Title: Glycerolipids and sphinganine across wild-type, ASN2-deleted and ACAA1-deleted Candida glabrata in DMEM

Three Candida glabrata strains were each incubated for 3 h at 37 °C in DMEM after growth to stationary phase in YPD: wild type (CBS138), a deletion of ASN2 and a deletion of ACAA1. ASN2 encodes asparagine synthetase, and because DMEM contains no asparagine, the ASN2 mutant is starved of it in this medium. ACAA1 encodes a peroxisomal 3-ketoacyl-CoA thiolase needed for fatty acid β-oxidation. Lipids were measured by targeted LC-MS/MS in positive ion mode.

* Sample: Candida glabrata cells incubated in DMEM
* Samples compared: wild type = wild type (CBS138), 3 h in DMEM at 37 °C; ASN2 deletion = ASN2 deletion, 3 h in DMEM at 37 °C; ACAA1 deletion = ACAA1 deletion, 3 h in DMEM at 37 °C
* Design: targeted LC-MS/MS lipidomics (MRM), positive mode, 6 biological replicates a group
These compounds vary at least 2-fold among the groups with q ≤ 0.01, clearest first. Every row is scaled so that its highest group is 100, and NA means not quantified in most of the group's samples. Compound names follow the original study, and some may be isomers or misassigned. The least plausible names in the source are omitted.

DG 16:0_18:0: wild type = 9, ASN2 deletion = 100, ACAA1 deletion = 7; DG 16:0_16:0: wild type = 18, ASN2 deletion = 100, ACAA1 deletion = 14; MG 16:0: wild type = 39, ASN2 deletion = 100, ACAA1 deletion = 28; MG 18:0: wild type = 40, ASN2 deletion = 100, ACAA1 deletion = 30; LPC 18:0: wild type = 43, ASN2 deletion = 100, ACAA1 deletion = 24; Sphinganine: wild type = 100, ASN2 deletion = 16, ACAA1 deletion = 81; DG 18:0_18:1: wild type = 36, ASN2 deletion = 100, ACAA1 deletion = 30; DG 18:1_18:1: wild type = 47, ASN2 deletion = 100, ACAA1 deletion = 34.
DG 16:0_18:1: wild type = 39, ASN2 deletion = 100, ACAA1 deletion = 34; DG 16:0_16:1: wild type = 40, ASN2 deletion = 100, ACAA1 deletion = 37; DG 16:1_18:1: wild type = 56, ASN2 deletion = 100, ACAA1 deletion = 45; DG 16:1_16:1: wild type = 46, ASN2 deletion = 100, ACAA1 deletion = 45.

Almost every diacylglycerol, monoacylglycerol and lysophosphatidylcholine peaks in the ASN2 deletion, most steeply for the saturated species DG 16:0_18:0 and DG 16:0_16:0. Sphinganine runs the other way and is lowest in that strain. Each deletion is a single constructed mutant.